Metabolites in wild-type C57BL/6N mouse liver (reversed-phase C18, positive ion mode)

Snap-frozen livers from 16-week-old wild-type C57BL/6N male and female mice fed standard chow were extracted and analysed by untargeted reversed-phase chromatography on a Hypersil GOLD C18 column with high-resolution mass spectrometry in positive ion mode. Positive mode favours amino acids, nucleosides, amines and carnitines.

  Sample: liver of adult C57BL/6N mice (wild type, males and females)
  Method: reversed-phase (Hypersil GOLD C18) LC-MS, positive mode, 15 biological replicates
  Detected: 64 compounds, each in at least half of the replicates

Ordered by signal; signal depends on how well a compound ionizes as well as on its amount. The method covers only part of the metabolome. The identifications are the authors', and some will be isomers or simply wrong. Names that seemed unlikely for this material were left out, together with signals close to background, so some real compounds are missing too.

Isoleucine; Phenylalanine; Glutathione; Betaine; Tyrosine; Hypoxanthine; Nicotinamide; Methionine; Tryptophan; Inosine; Proline; Alanine; Xanthine; Glutamic acid.
Glutamine; Lysine; Carnitine; Taurocholic acid; Uridine; Histidine; Pantothenic acid; Xanthosine; Ornithine; Threonine; Spermidine; Pyroglutamic acid; Glycerophosphocholine; Kynurenine.
2-Aminobutyric acid; Pipecolic acid; AMP; S-Adenosylhomocysteine; Riboflavin; Guanosine; Cysteine; UDP-N-acetylglucosamine; 5-Methyltetrahydrofolic acid; gamma-Glu-Cys; CAR 2:0; CAR 3:0; 2-Aminoadipic acid; Allantoin.
Hydroxyproline; Citrulline; Urocanic acid; Cytidine; N-Acetylneuraminic acid; Nicotinic acid; 5'-Methylthioadenosine; 4-Pyridoxic acid; Creatinine; 1-Methyladenosine; Corticosterone; GMP; 1-Methylhistidine; Adenine.
1-Methylnicotinamide; Pyridoxal; FMN; S-Adenosylmethionine; 3-Hydroxyisovaleric acid; Uric acid; IMP: found in 8 of 15; Thymidine.

Isoleucine and the aromatic amino acid phenylalanine head the list together with glutathione, the main cellular antioxidant thiol, which the liver makes in large amounts. Betaine, a liver methyl donor formed from choline, ranks high, and one-carbon metabolites such as S-adenosylmethionine, S-adenosylhomocysteine and 5-methyltetrahydrofolate are also detected.